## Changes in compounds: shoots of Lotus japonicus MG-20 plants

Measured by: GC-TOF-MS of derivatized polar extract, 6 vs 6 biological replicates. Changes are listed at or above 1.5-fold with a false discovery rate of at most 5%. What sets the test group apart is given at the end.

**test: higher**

| molecule | factor | q |
| --- | --- | --- |
| Proline | 46× | 2e-05 |
| Fructose | 14× | 6e-05 |
| Serine | 9.3× | 8e-05 |
| Aspartic acid | 8.8× | 0.0008 |
| Glucose | 8× | 2e-06 |
| Lysine | 7.8× | 2e-07 |
| 4-O-Methyl-myo-inositol | 6.3× | 2e-07 |
| Asparagine | 3.3× | 9e-05 |
| Glycerophosphoglycerol | 2.8× | 0.0002 |
| 3-Hydroxy-3-methylglutaric acid | 2.7× | 0.003 |
| Putrescine | 2.5× | 0.0001 |
| Citramalic acid | 2.5× | 4e-05 |
| Sucrose | 2.3× | 4e-05 |
| Threonine | 2× | 0.0003 |
| beta-Alanine | 2× | 0.0009 |
| Glutamic acid | 1.9× | 0.0003 |
| Glyceric acid | 1.8× | 0.002 |
| Maltose | 1.8× | 0.003 |
| Dehydroascorbic acid | 1.7× | 0.0008 |
| Erythritol | 1.6× | 0.001 |
| myo-Inositol | 1.6× | 0.001 |

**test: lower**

| metabolite | factor | q |
| --- | --- | --- |
| Citric acid | 2× | 0.0003 |
| 4-Hydroxycinnamic acid | 2× | 0.001 |
| cis-Aconitic acid | 1.8× | 0.01 |

What differed: gradual NaCl stress up to 150 mM vs control. MG-20 (Miyakojima) is a second widely used accession of the model legume Lotus japonicus. Soil-grown plants were watered with nutrient solution whose NaCl level was stepped from 50 to 100 to 150 mM every 4 days from day 8, alongside unsalted controls. Whole shoots were harvested after 32 days and their polar extracts analysed by GC-TOF-MS.

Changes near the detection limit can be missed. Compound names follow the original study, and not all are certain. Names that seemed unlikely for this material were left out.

Many compounds rise together under salt, including proline, the hexoses fructose and glucose, and several amino acids such as serine, aspartic acid, lysine and asparagine. Because samples were taken by fresh weight, water loss in stressed shoots may contribute to a broad increase. Citric, cis-aconitic and 4-hydroxycinnamic acid decline.